Title: Primary metabolites in Escherichia coli BW25113 growing on glucose

Escherichia coli K-12 strain BW25113, the parent strain of the Keio single-gene knockout collection, was grown in shake flasks in M9 minimal medium with glucose at 37 °C. Cells were harvested in exponential phase by rapid filtration and extracted in cold acetonitrile–methanol–water. A targeted panel of primary metabolites was measured by HILIC LC-MS/MS, with each compound quantified against a uniformly 13C-labelled E. coli extract used as internal standard.

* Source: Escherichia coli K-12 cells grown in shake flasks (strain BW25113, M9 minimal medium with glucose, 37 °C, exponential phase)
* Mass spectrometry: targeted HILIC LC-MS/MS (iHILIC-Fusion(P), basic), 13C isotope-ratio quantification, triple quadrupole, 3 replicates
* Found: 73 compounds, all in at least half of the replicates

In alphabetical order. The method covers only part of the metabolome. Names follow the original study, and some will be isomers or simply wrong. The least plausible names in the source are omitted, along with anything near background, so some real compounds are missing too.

2,3-Dihydroxy-3-methylvaleric acid; 2-Formamido-N1-(5-phosphoribosyl)acetamidine; 2-Oxoglutaric acid; 3-Deoxy-D-arabino-heptulosonic acid 7-phosphate; 5'-Methylthioadenosine; 5-Aminoimidazole ribonucleotide; 7,8-Dihydropteroic acid; Adenine; Adenosine; Ala-Ala; Alanine; Anthranilic acid; Arginine; Asparagine; Aspartic acid.
Cadaverine; Carbamoylaspartic acid; Cytosine; dCMP; Deoxyribose phosphate; Diaminopimelic acid; Dihydroorotic acid; dTDP; dUMP; Erythrose 4-phosphate; FAD; Folic acid; gamma-Glu-Cys; Glucosamine phosphate; Glutamic acid.
Glutamine; Glutathione; Glycine; Glycineamideribotide; Guanine; Histidine; Histidinol; Homoserine; Hypoxanthine; Indole; Inosine; Isopentenyl pyrophosphate or Dimethylallyl pyrophosphate; Ketoleucine; Leucine or Isoleucine; Lysine.
Malic acid; Methionine; N-Acetylglucosamine phosphate; N-Acetylglutamic acid; N-Acetylputrescine; N-Succinyl-2-amino-6-ketopimelic acid; N-Succinylglutamic acid; Ornithine; Orotic acid; Pantothenic acid; Pentose phosphate; Phenylalanine; Proline; PRPP; Pyridoxamine.
Riboflavin; SAICAR; Sedoheptulose 7-phosphate; Serine; Shikimic acid; Succinic acid; Tryptophan; UDP-glucose; UDP-N-acetylglucosamine; UDP-N-acetylmuramoyl-L-alanine; Urea; Xanthosine; Xanthosine 5'-monophosphate.

The panel covers building blocks and their precursors rather than the whole metabolome. It includes amino acids, intermediates of de novo purine synthesis (glycineamide ribotide, 5-aminoimidazole ribonucleotide, SAICAR) and pyrimidine synthesis (carbamoylaspartate, dihydroorotate, orotate), lysine-pathway intermediates such as diaminopimelate, and cell-wall precursors including UDP-N-acetylglucosamine and UDP-N-acetylmuramoyl-L-alanine.